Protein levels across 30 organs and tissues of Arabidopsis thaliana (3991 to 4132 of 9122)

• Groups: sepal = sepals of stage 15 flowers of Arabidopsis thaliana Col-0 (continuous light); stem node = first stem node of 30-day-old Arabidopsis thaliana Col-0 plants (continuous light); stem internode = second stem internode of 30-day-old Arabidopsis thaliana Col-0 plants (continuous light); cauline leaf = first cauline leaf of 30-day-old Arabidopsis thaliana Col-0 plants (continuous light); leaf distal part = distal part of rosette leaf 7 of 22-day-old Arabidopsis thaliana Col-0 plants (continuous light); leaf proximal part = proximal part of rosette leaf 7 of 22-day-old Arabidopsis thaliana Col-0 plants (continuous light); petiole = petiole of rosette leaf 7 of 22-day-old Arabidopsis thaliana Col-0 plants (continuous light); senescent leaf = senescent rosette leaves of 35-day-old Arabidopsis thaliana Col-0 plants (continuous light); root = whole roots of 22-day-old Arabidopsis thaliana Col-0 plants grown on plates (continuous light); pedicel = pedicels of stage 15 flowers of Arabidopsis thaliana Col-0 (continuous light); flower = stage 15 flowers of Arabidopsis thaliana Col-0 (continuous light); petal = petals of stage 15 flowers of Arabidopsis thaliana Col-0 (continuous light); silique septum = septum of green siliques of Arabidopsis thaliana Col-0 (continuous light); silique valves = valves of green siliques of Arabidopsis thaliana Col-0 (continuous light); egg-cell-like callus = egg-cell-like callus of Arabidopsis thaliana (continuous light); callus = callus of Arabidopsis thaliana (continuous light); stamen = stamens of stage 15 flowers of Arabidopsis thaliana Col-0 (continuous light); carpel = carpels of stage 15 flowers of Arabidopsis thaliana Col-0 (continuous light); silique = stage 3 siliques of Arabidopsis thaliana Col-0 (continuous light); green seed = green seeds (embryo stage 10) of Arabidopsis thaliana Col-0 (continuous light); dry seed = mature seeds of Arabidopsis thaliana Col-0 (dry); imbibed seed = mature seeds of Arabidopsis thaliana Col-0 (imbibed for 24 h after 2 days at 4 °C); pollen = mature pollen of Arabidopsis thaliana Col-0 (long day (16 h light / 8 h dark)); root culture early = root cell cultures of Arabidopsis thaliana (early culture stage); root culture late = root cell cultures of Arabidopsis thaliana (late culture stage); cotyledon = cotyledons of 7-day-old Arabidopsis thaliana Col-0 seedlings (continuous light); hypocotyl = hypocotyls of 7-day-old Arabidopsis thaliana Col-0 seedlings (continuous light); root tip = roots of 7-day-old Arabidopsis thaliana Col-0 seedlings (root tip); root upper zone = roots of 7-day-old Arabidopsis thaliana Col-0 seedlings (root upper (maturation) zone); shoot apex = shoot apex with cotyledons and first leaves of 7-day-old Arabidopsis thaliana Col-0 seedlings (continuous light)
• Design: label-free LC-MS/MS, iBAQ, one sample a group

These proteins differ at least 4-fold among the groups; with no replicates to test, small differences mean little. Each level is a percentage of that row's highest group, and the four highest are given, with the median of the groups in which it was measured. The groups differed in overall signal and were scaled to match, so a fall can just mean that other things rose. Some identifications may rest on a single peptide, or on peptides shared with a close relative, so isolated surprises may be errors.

| Gene | Protein | Levels |
| --- | --- | --- |
| UROS | Uroporphyrinogen-III synthase, chloroplastic | leaf distal part (100), leaf proximal part (80), cauline leaf (71), cotyledon (65), median of 30 (21) |
| At4g12830 | AT4g12830/T20K18_180 | cotyledon (100), leaf proximal part (56), shoot apex (52), leaf distal part (47), median of 30 (6) |
| AAE1 | Butanoate--CoA ligase AAE1 | green seed (100), imbibed seed (92), silique valves (60), silique septum (49), median of 30 (22) |
| At1g56630 | Fungal lipase-type domain-containing protein | dry seed (100), root tip (5), root upper zone (5), senescent leaf (5), median of 26 (<1) |
| SRP9 | Signal recognition particle 9 kDa protein | pollen (100), green seed (31), dry seed (30), root tip (20), median of 30 (8) |
| At1g68680 | At1g68680 | dry seed (100), imbibed seed (78), pollen (59), senescent leaf (31), median of 30 (10) |
| FKFBP | 6-phosphofructo-2-kinase/fructose-2,6-bisphosphatase | cotyledon (100), leaf proximal part (63), senescent leaf (45), cauline leaf (45), median of 30 (12) |
| At3g51050 | FG-GAP repeat-containing protein | imbibed seed (100), pollen (92), dry seed (81), green seed (72), median of 30 (31) |
| SCPL14 | Serine carboxypeptidase-like 14 | callus (100), leaf proximal part (<1), sepal (<1), petiole (<1), median of 7 (<1) |
| CYP71B7 | Cytochrome P450 71B7 | cotyledon (100), senescent leaf (82), leaf proximal part (79), petiole (62), median of 29 (1) |
| PHOT2 | Phototropin-2 | cauline leaf (100), leaf proximal part (86), leaf distal part (81), cotyledon (81), median of 29 (12) |
| APK2 | Adenylyl-sulfate kinase 2, chloroplastic | silique septum (100), petiole (54), cauline leaf (52), hypocotyl (44), median of 29 (7) |
| DEK2 | DEK domain-containing chromatin-associated protein 2 | root culture late (100), root culture early (96), callus (53), carpel (35), median of 30 (16) |
| ECI2 | Enoyl-CoA delta isomerase 2, peroxisomal | leaf distal part (100), imbibed seed (90), dry seed (76), cotyledon (75), median of 30 (38) |
| At5g15640 | Mitochondrial substrate carrier family protein | pollen (100), root culture early (83), egg-cell-like callus (57), root culture late (49), median of 30 (20) |
| TBL37 | Protein trichome birefringence-like 37 | silique septum (100), egg-cell-like callus (71), silique valves (66), pollen (35), median of 30 (8) |
| RABB1B | Ras-related protein RABB1b | silique valves (100), pollen (99), silique septum (75), dry seed (72), median of 30 (34) |
| B1L | Protein BYPASS1-LIKE | dry seed (100), egg-cell-like callus (10), cauline leaf (6), leaf proximal part (6), median of 29 (2) |
| FIS1B | Mitochondrial fission 1 protein B | root culture early (100), root (73), senescent leaf (44), pollen (22), median of 30 (4) |
| ATR2 | NADPH--cytochrome P450 reductase 2 | silique septum (100), petiole (73), leaf proximal part (68), senescent leaf (65), median of 30 (35) |
| GNAT7 | GCN5-related N-acetyltransferase 7, chloroplastic | cotyledon (100), leaf distal part (43), shoot apex (42), petiole (32), median of 28 (3) |
| AZG1 | Adenine/guanine permease AZG1 | imbibed seed (100), sepal (27), petal (15), silique valves (10), median of 30 (5) |
| At1g80030 | AT1G80030 protein | cotyledon (100), cauline leaf (81), shoot apex (73), senescent leaf (66), median of 30 (21) |
| MSRB9 | Peptide methionine sulfoxide reductase B9 | root tip (100), root upper zone (38), root (15), senescent leaf (5), median of 20 (<1) |
| OVA7 | Serine--tRNA ligase, chloroplastic/mitochondrial | leaf proximal part (100), cotyledon (79), cauline leaf (69), leaf distal part (66), median of 30 (17) |
| At5g23250 | Succinate--CoA ligase [ADP-forming] subunit alpha-2, mitochondrial | pollen (100), stamen (66), imbibed seed (56), dry seed (55), median of 30 (32) |
| At5g16010 | 3-oxo-5-alpha-steroid 4-dehydrogenase family protein | cotyledon (100), leaf distal part (92), imbibed seed (77), leaf proximal part (73), median of 30 (16) |
| HPCA1 | Leucine-rich repeat receptor protein kinase HPCA1 | senescent leaf (100), cauline leaf (79), leaf proximal part (71), petal (54), median of 30 (24) |
| BXL2 | Probable beta-D-xylosidase 2 | shoot apex (100), stem internode (59), stem node (48), hypocotyl (46), median of 30 (4) |
| At5g23535 | (thale cress) hypothetical protein | root tip (100), root upper zone (73), root culture early (63), dry seed (40), median of 30 (23) |
| D2HGDH | D-2-hydroxyglutarate dehydrogenase, mitochondrial | silique septum (100), imbibed seed (77), senescent leaf (65), dry seed (64), median of 30 (22) |
| AT1G78940 |  | pollen (100), stamen (16), flower (2), petal (2), median of 19 (<1) |
| At5g36520 | ECA1 gametogenesis related family protein | carpel (100), flower (40), silique (28), silique septum (22), median of 12 (1) |
| MED9 | Mediator of RNA polymerase II transcription subunit 9 | cauline leaf (100), shoot apex (70), stem internode (44), stem node (40), median of 30 (9) |
| PAO5 | Probable polyamine oxidase 5 | callus (100), root culture early (69), hypocotyl (50), stem internode (33), median of 30 (14) |
| At4g23490 | AT4G23490 protein | pollen (100), stamen (21), carpel (8), silique (6), median of 30 (1) |
| At4g24930 | Thylakoid lumenal 17.9 kDa protein, chloroplastic | cauline leaf (100), cotyledon (91), shoot apex (56), leaf distal part (53), median of 28 (8) |
| AT5G51410 |  | green seed (100), stem node (40), petiole (37), senescent leaf (30), median of 30 (13) |
| ECT4 | YTH domain-containing protein ECT4 | root culture early (100), root upper zone (41), egg-cell-like callus (41), root tip (35), median of 30 (12) |
| At2g23090 | Uncharacterized protein At2g23090 | carpel (100), root culture early (50), green seed (45), stem node (45), median of 29 (18) |
| SCAMP2 | Secretory carrier-associated membrane protein 2 | pollen (100), stamen (15), petal (3), flower (2), median of 8 (1) |
| U2AF65A | Splicing factor U2af large subunit A | imbibed seed (100), dry seed (99), root culture early (73), root upper zone (71), median of 30 (45) |
| PER73 | Peroxidase 73 | root upper zone (100), root tip (76), root (61), hypocotyl (43), median of 24 (<1) |
| At5g51010 | Rubredoxin-like superfamily protein | cotyledon (100), sepal (74), cauline leaf (68), leaf distal part (64), median of 28 (11) |
| AHASS2 | Acetolactate synthase small subunit 2, chloroplastic | root culture early (100), root culture late (89), egg-cell-like callus (79), cotyledon (63), median of 30 (18) |
| CPP1 | Protein CHAPERONE-LIKE PROTEIN OF POR1, chloroplastic | shoot apex (100), cotyledon (92), cauline leaf (59), leaf distal part (51), median of 30 (10) |
| At2g47970 | NPL4-like protein 2 | imbibed seed (100), dry seed (98), root upper zone (72), callus (71), median of 30 (47) |
| At1g77060 | Carboxyvinyl-carboxyphosphonate phosphorylmutase, chloroplastic | cauline leaf (100), cotyledon (95), leaf distal part (77), shoot apex (73), median of 30 (20) |
| OVA5 | Lysine--tRNA ligase, chloroplastic/mitochondrial | cotyledon (100), leaf distal part (80), shoot apex (70), leaf proximal part (69), median of 30 (21) |
| AT5G51260 |  | pollen (100), stamen (19), dry seed (8), sepal (7), median of 30 (3) |
| At3g19230 | Malectin-like domain-containing protein | pollen (100), stamen (16), flower (4), petal (2), median of 21 (<1) |
| MES3 | Methylesterase 3 | cauline leaf (100), cotyledon (88), silique valves (79), petiole (77), median of 30 (22) |
| AT4G29520 |  | green seed (100), pollen (98), leaf proximal part (73), root tip (57), median of 30 (24) |
| AT4G10060 |  | silique valves (100), leaf proximal part (85), leaf distal part (84), petiole (72), median of 30 (11) |
| DMR6 | Protein DOWNY MILDEW RESISTANCE 6 | callus (100), leaf proximal part (66), senescent leaf (35), cauline leaf (27), median of 29 (6) |
| ETFB | Electron transfer flavoprotein subunit beta, mitochondrial | senescent leaf (100), pollen (86), cauline leaf (73), sepal (65), median of 30 (30) |
| PFD6 | Prefoldin subunit 6 | dry seed (100), pedicel (92), silique (53), imbibed seed (39), median of 30 (20) |
| HIPL1 | HIPL1 protein | callus (100), imbibed seed (61), root culture late (41), dry seed (36), median of 30 (12) |
| NFS2 | Cysteine desulfurase 1, chloroplastic | cotyledon (100), leaf distal part (77), root culture late (77), leaf proximal part (75), median of 30 (21) |
| APG3 | Peptide chain release factor APG3, chloroplastic | cotyledon (100), leaf distal part (75), shoot apex (73), leaf proximal part (58), median of 30 (6) |
| ACC1 | Acetyl-CoA carboxylase 1 | root culture early (100), petal (99), pedicel (85), green seed (74), median of 30 (44) |
| RH20 | DEAD-box ATP-dependent RNA helicase 20 | root culture late (100), root culture early (71), egg-cell-like callus (45), callus (37), median of 30 (16) |
| TBL16 | Protein trichome birefringence-like 16 | pollen (100), stamen (18), petal (8), root tip (8), median of 30 (4) |
| PLSP1 | Chloroplast processing peptidase | cotyledon (100), cauline leaf (64), leaf distal part (61), leaf proximal part (59), median of 30 (11) |
| AKT6 | Potassium channel AKT6 | pollen (100), stamen (13), cotyledon (4), flower (2), median of 27 (<1) |
| COQ3 | Ubiquinone biosynthesis O-methyltransferase, mitochondrial | imbibed seed (100), dry seed (75), pollen (61), callus (47), median of 30 (17) |
| At5g16590 | Probable inactive receptor kinase At5g16590 | petal (100), stem internode (95), stem node (89), silique valves (81), median of 30 (42) |
| At1g54790 | GDSL esterase/lipase At1g54790 | sepal (100), silique valves (92), petal (53), silique septum (52), median of 29 (5) |
| At4g15620 | CASP-like protein 1E2 | sepal (100), petal (80), silique valves (77), silique septum (73), median of 23 (10) |
| At5g16810 | Protein kinase domain-containing protein | green seed (100), leaf distal part (60), cotyledon (35), root (31), median of 30 (7) |
| At1g79990 | Coatomer subunit beta'-1 | pollen (100), stamen (51), root tip (47), green seed (45), median of 30 (28) |
| At4g31790 | Probable diphthine methyl ester synthase | root culture early (100), callus (76), egg-cell-like callus (70), root culture late (58), median of 30 (36) |
| At5g20940 | beta-glucosidase | imbibed seed (100), dry seed (90), green seed (50), silique septum (3), median of 28 (<1) |
| At5g23575 | Uncharacterized protein At5g23575 | pollen (100), root culture early (57), root tip (43), root upper zone (41), median of 30 (18) |
| AIG2A | Protein AIG2 A | senescent leaf (100), petiole (69), leaf distal part (69), leaf proximal part (63), median of 28 (5) |
| SIP1-1 | Aquaporin SIP1-1 | silique valves (100), silique septum (77), pollen (67), stamen (65), median of 30 (28) |
| OEP61 | Outer envelope protein 61 | dry seed (100), imbibed seed (75), pollen (44), green seed (26), median of 30 (8) |
| CSN8 | COP9 signalosome complex subunit 8 | root culture late (100), egg-cell-like callus (91), root culture early (43), leaf proximal part (36), median of 30 (18) |
| BSK7 | Serine/threonine-protein kinase BSK7 | silique valves (100), silique septum (53), stem internode (46), cauline leaf (39), median of 30 (22) |
| WHY1 | Single-stranded DNA-binding protein WHY1, chloroplastic | shoot apex (100), cotyledon (74), cauline leaf (73), green seed (68), median of 30 (32) |
| KIN10 | SNF1-related protein kinase catalytic subunit alpha KIN10 | root upper zone (100), pollen (80), root (74), senescent leaf (62), median of 30 (39) |
| At4g17650 | (thale cress) hypothetical protein | pollen (100), stamen (22), imbibed seed (19), dry seed (19), median of 30 (6) |
| At4g37210 | Tetratricopeptide SHNi-TPR domain-containing protein | root culture late (100), callus (90), carpel (75), root culture early (69), median of 30 (28) |
| DUT | Deoxyuridine 5'-triphosphate nucleotidohydrolase | root tip (100), egg-cell-like callus (79), shoot apex (68), root upper zone (68), median of 30 (16) |
| CLMP1 | Protein CLMP1 | shoot apex (100), cotyledon (93), root culture early (66), leaf distal part (66), median of 30 (35) |
| At3g57940 | RNA cytidine acetyltransferase 2 | root culture early (100), root culture late (58), senescent leaf (16), callus (15), median of 30 (3) |
| At4g26790 | GDSL esterase/lipase At4g26790 | silique valves (100), silique septum (83), imbibed seed (48), green seed (38), median of 29 (8) |
| OVA2 | Isoleucine--tRNA ligase, chloroplastic/mitochondrial | cotyledon (100), cauline leaf (84), leaf proximal part (76), shoot apex (71), median of 30 (15) |
| UKL3 | Uridine kinase-like protein 3 | pollen (100), green seed (26), root tip (21), stamen (21), median of 30 (6) |
| SBT5.4 | Subtilisin-like protease SBT5.4 | pollen (100), carpel (34), dry seed (31), silique septum (21), median of 27 (<1) |
| AT3G56430 |  | pollen (100), root culture late (53), callus (46), senescent leaf (44), median of 30 (21) |
| At1g16290 | Transglycosylase | pollen (100), stamen (8), flower (2), dry seed (2), median of 18 (<1) |
| UGT72E1 | UDP-glycosyltransferase 72E1 | root upper zone (100), senescent leaf (75), root (58), root tip (50), median of 27 (4) |
| At3g20680 | (thale cress) hypothetical protein | leaf proximal part (100), cauline leaf (78), cotyledon (73), silique septum (66), median of 29 (14) |
| RFS6 | Probable galactinol--sucrose galactosyltransferase 6 | petal (100), stamen (83), cotyledon (65), shoot apex (47), median of 30 (17) |
| At1g71680 | Lysine histidine transporter-like 5 | pollen (100), stamen (21), flower (4), petal (3), median of 22 (<1) |
| SYNO | Asparagine--tRNA ligase, chloroplastic/mitochondrial | leaf distal part (100), cotyledon (95), leaf proximal part (91), cauline leaf (91), median of 30 (21) |
| AL7 | PHD finger protein ALFIN-LIKE 7 | dry seed (100), imbibed seed (86), petal (37), egg-cell-like callus (34), median of 30 (16) |
| BOLA2 | Protein BOLA2 | dry seed (100), root culture early (76), root culture late (62), imbibed seed (53), median of 30 (21) |
| UGT85A2 | UDP-glycosyltransferase 85A2 | callus (100), cotyledon (57), root tip (54), senescent leaf (45), median of 30 (17) |
| COPT2 | Copper transporter 2 | root upper zone (100), root (80), senescent leaf (10), root tip (10), median of 10 (5) |
| At5g15610 | Uncharacterized protein At5g15610 | pollen (100), root culture early (77), root culture late (55), root tip (46), median of 30 (21) |
| PHOX1 | Protein PHOX1 | pollen (100), stamen (14), cauline leaf (11), petiole (10), median of 30 (3) |
| At2g05540 | AT2G05540 protein | silique septum (100), callus (46), silique valves (26), hypocotyl (25), median of 10 (6) |
| At1g02360 | Glycoside hydrolase family 19 catalytic domain-containing protein | root upper zone (100), root (71), root tip (59), callus (58), median of 25 (3) |
| AGM2 | Arabinogalactan O-methyltransferase 2 | root tip (100), root (37), root upper zone (27), hypocotyl (10), median of 20 (2) |
| AT3G56010 |  | cotyledon (100), leaf distal part (53), leaf proximal part (49), shoot apex (45), median of 26 (4) |
| RNJ | Ribonuclease J | shoot apex (100), cotyledon (80), senescent leaf (60), leaf proximal part (52), median of 30 (22) |
| FLN2 | Fructokinase-like 2, chloroplastic | shoot apex (100), cotyledon (79), cauline leaf (49), leaf distal part (47), median of 30 (16) |
| ASB2 | Anthranilate synthase beta subunit 2, chloroplastic | senescent leaf (100), hypocotyl (99), petiole (97), leaf distal part (96), median of 30 (65) |
| At3g16760 | At3g16760 | pollen (100), leaf proximal part (48), stem internode (29), cotyledon (24), median of 30 (14) |
| GUN4 | Tetrapyrrole-binding protein, chloroplastic | cotyledon (100), leaf distal part (89), shoot apex (70), leaf proximal part (69), median of 26 (4) |
| At5g17500 | Glycosyl hydrolase superfamily protein | pollen (100), stamen (5), flower (1), silique septum (<1), median of 19 (<1) |
| REM1.4 | Remorin 1.4 | stamen (100), silique valves (59), silique septum (55), green seed (53), median of 27 (6) |
| CBC2 | Serine/threonine-protein kinase 52 | petal (100), stamen (73), pedicel (67), pollen (64), median of 30 (36) |
| RTM2 | Protein RESTRICTED TEV MOVEMENT 2 | silique septum (100), stem node (32), stem internode (30), stamen (25), median of 29 (8) |
| At1g13607 | Defensin-like protein 286 | green seed (100), silique septum (25), silique valves (16), imbibed seed (6), median of 9 (5) |
| SP1L5 | Protein SPIRAL1-like 5 | stem internode (100), stem node (67), root (11), pedicel (10), median of 20 (3) |
| NAPRT1 | Nicotinate phosphoribosyltransferase 1 | pollen (100), leaf distal part (39), stamen (39), cotyledon (36), median of 30 (20) |
| VAMP712 | Vesicle-associated membrane protein 712 | imbibed seed (100), dry seed (85), callus (2), root culture late (2), median of 15 (<1) |
| At1g64760 | Glucan endo-1,3-beta-glucosidase 8 | pollen (100), silique valves (83), cotyledon (52), egg-cell-like callus (45), median of 30 (25) |
| ACA10 | Calcium-transporting ATPase 10, plasma membrane-type | senescent leaf (100), silique valves (51), stamen (44), egg-cell-like callus (38), median of 30 (15) |
| IP5P13 | Type I inositol polyphosphate 5-phosphatase 13 | pollen (100), stamen (14), flower (3), petal (2), median of 29 (<1) |
| PUX4 | Plant UBX domain-containing protein 4 | silique valves (100), silique septum (59), petal (58), cauline leaf (53), median of 30 (31) |
| At3g46220 | E3 UFM1-protein ligase 1 homolog | pollen (100), dry seed (90), imbibed seed (82), root culture early (78), median of 30 (19) |
| At2g31432 | Plant invertase/pectin methylesterase inhibitor superfamily protein | pollen (100), stamen (8), petal (3), flower (2), median of 15 (<1) |
| RAD52-1 | DNA repair RAD52-like protein 1, mitochondrial | dry seed (100), egg-cell-like callus (80), callus (80), imbibed seed (68), median of 30 (29) |
| PLDGAMMA1 | Phospholipase D gamma 1 | senescent leaf (100), leaf proximal part (59), root upper zone (45), egg-cell-like callus (44), median of 30 (19) |
| VLN3 | Villin-3 | stem node (100), petal (95), stem internode (89), silique valves (80), median of 30 (51) |
| HEMA1 | Glutamyl-tRNA reductase 1, chloroplastic | cotyledon (100), leaf distal part (100), shoot apex (66), leaf proximal part (44), median of 30 (3) |
| At2g39795 | Uncharacterized protein At2g39795, mitochondrial | root culture late (100), callus (94), egg-cell-like callus (85), root culture early (75), median of 30 (21) |
| At2g15860 | DUF7798 domain-containing protein | pollen (100), root tip (26), stem node (24), stamen (24), median of 30 (15) |
| KIN14G | Kinesin-like protein KIN-14G | pollen (100), stamen (14), root culture early (5), petal (3), median of 29 (<1) |
| At4g13730 | Ypt/Rab-GAP domain of gyp1p superfamily protein | dry seed (100), pollen (21), stem node (12), green seed (10), median of 30 (3) |
| At1g06650 | 1-aminocyclopropane-1-carboxylate oxidase homolog 3 | senescent leaf (100), leaf proximal part (92), cotyledon (87), leaf distal part (83), median of 30 (20) |
| PER54 | Peroxidase 54 | egg-cell-like callus (100), root culture late (84), callus (59), root (38), median of 26 (1) |
| HSR4 | Protein HYPER-SENSITIVITY-RELATED 4 | callus (100), egg-cell-like callus (100), root culture late (36), root culture early (26), median of 30 (2) |
| At4g34920 | Phosphatidylinositol-specific phospholipase C X domain-containing protein | sepal (100), leaf proximal part (69), petal (62), silique valves (61), median of 30 (24) |
| At4g34950 | Uncharacterized protein | leaf distal part (100), petiole (92), leaf proximal part (74), cauline leaf (71), median of 30 (3) |
| NPF4.7 | Protein NRT1/ PTR FAMILY 4.7 | sepal (100), silique valves (15), flower (11), silique septum (4), median of 21 (<1) |
| SEC8 | Exocyst complex component SEC8 | pollen (100), imbibed seed (82), cotyledon (50), silique septum (48), median of 30 (32) |
| UBA2C | UBP1-associated protein 2C | root culture early (100), callus (72), root culture late (63), egg-cell-like callus (53), median of 30 (35) |